**PG 16:1_18:2**

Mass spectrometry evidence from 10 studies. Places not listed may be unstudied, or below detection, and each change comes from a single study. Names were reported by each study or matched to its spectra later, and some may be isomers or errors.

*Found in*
cultured cells (Candida albicans)	1 study
whole adult (Drosophila melanogaster)	1 study
HCCLM3 cells (Homo sapiens)	1 study
HEK293T cells (Homo sapiens)	1 study
saliva (Homo sapiens)	1 study
alveolar macrophages (Mus musculus)	1 study
leaf (Nicotiana tabacum)	1 study
blubber (Tursiops truncatus)	1 study

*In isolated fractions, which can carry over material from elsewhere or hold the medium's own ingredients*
flight muscle, mitochondria (Drosophila melanogaster)	1 study

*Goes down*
resected lung tissue from patients with early-stage lung adenocarcinoma; early-stage lung adenocarcinoma tumour vs paired normal adjacent tissue: 1.6× (n=65)